Title: Creatine riboside

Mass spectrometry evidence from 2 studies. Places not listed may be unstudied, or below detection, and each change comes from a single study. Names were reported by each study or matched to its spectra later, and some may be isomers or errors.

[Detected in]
urine (Homo sapiens)  1 study
blood plasma (Homo sapiens)  1 study

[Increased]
FH-deficient RCC vs FH-wildtype RCC, in human blood plasma: 7-fold (n=10)